== Metabolites identified in rat serum after curcumin dosing, negative-ion LC-MS ==

Serum was collected from rats after they were given curcumin, to make curcumin-containing serum for treating HepG2 liver cancer cells. Curcumin is the yellow polyphenol of turmeric and is known to be rapidly reduced and conjugated to glucuronides and sulfates in the body. Extracts were profiled by reverse-phase liquid chromatography with high-resolution mass spectrometry in negative-ion mode.

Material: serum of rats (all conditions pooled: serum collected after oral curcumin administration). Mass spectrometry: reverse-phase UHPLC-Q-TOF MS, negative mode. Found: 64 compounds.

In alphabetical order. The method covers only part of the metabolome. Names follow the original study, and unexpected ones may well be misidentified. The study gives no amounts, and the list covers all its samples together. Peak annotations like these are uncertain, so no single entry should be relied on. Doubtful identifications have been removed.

2-Hydroxybutyric acid; 3-Hydroxy-3-methylglutaric acid; 3-Hydroxyisovaleric acid; 4-Hydroxyphenyllactic acid; 5-Hydroxyindoleacetic acid; 9-HODE; Ala-Leu; Allantoin; Arachidonic acid; Arginine; Aspartic acid; Cholic acid; Citric acid; Citrulline; Cytidine; Daidzein; Docosahexaenoic acid; FA 17:1; FA 18:3; FA 20:1; FA 20:2; FA 20:3; FA 22:5; gamma-Glu-Leu; Genistein; Gluconic acid.
Glutamine; Glyceric acid; Heptadecanoic acid; Hippuric acid; Histidine; Hyodeoxycholic acid; Indole-3-propionic acid; Isovalerylglycine; Ketoleucine; Linoleic acid; LPC 18:2; LPC 18:3; LPE 16:0; LPE 18:0; LPE 18:1; LPE 18:2; LPE 20:4; LPE 22:6; Malic acid; Methionine; Myristic acid; Ornithine; Palmitic acid; Palmitoleic acid; Pantothenic acid; Pentadecanoic acid.
Phenylacetylglycine; Phenylalanine; Proline; Pyroglutamic acid; Serine; Stearic acid; Taurine; Threonine; Tryptophan; Tyrosine; Uric acid; Uridine.

The names are typical of serum: free fatty acids, lysophosphatidylethanolamines, amino acids, organic acids, bile acids and purine breakdown products such as uric acid and allantoin. Daidzein and genistein are soy isoflavones that most likely come from the rodent chow.